## TG 54:9

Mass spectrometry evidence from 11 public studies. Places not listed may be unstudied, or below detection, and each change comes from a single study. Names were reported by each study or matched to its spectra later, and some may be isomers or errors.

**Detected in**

• seedling (Arabidopsis thaliana): 1 study
• young adult (Caenorhabditis elegans): 1 study
• cultured cells (Chaetoceros tenuissimus): 1 study
• seed (Chenopodium album): 1 study
• seed (Chenopodium formosanum): 1 study
• seed (Chenopodium quinoa): 1 study
• blood plasma (Gadus morhua): 1 study
• breast milk (Homo sapiens): 1 study
• blood plasma (Homo sapiens): 1 study
• heart (Mus musculus): 1 study
• ovary (Mytilus edulis): 1 study
• testis (Mytilus edulis): 1 study
• leaf (Solanum lycopersicum): 1 study
• ocean water column (microbial community): 1 study

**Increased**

• heart of mice; Taz knockout vs wild type, both on control chow: 5.9× (n=6)
• whole 11-day-old Arabidopsis thaliana seedlings grown on agar plates; 200 mM NaCl (24 h) vs no NaCl, wild type: 1.7× (n=5)
• whole 11-day-old Arabidopsis thaliana seedlings grown on agar plates; ahp2,3,5 triple mutant vs wild type, without NaCl: 1.6× (n=5)
• whole 11-day-old Arabidopsis thaliana seedlings grown on agar plates; ahp2,3,5 triple mutant vs wild type, both 200 mM NaCl for 24 h: 2× (n=5)
• whole 11-day-old Arabidopsis thaliana seedlings grown on agar plates; arr1,10,12 triple mutant vs wild type, both 200 mM NaCl for 24 h: 2× (n=5)

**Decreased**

• heart of mice; nicotinamide riboside chow (8 weeks) vs control chow, Taz knockout: 1.8× (n=6)

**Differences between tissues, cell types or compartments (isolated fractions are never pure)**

• Mytilus edulis; ovary vs testis: 5.1× higher (n=43)